# Plasma metabolite changes between acute non-severe COVID-19 and 30 days after discharge (positive-mode LC-MS)

Adults with non-severe COVID-19 gave plasma during the acute, SARS-CoV-2-positive phase in hospital and again 30 days after discharge. Samples were heat-inactivated and profiled by reverse-phase LC-MS in positive ion mode, which covers lysophospholipids, ceramides, acylcarnitines and amino acids. Acylcarnitines carry fatty acids into mitochondria for oxidation.

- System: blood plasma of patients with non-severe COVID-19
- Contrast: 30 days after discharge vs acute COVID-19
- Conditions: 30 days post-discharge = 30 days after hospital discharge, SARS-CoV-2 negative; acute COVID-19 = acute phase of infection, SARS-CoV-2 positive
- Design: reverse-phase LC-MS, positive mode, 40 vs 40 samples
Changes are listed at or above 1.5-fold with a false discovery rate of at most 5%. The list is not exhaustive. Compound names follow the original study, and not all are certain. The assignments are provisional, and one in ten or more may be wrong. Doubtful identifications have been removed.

Of 75 compounds compared, 2 were higher and 2 lower in “30 days post-discharge” than in “acute COVID-19”.

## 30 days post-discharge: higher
Molecule	Factor	q
CAR 10:0	1.9×	4e-05
CAR 8:0	1.8×	4e-05

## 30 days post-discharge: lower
Metabolite	Factor	q
Xanthine	1.8×	4e-05
Arginine	1.5×	0.004

The medium-chain acylcarnitines CAR 8:0 and CAR 10:0 are higher after recovery, while arginine and xanthine are lower than during the acute phase. Acute samples were drawn in hospital, so diet and medication differ between the two visits as well as infection status.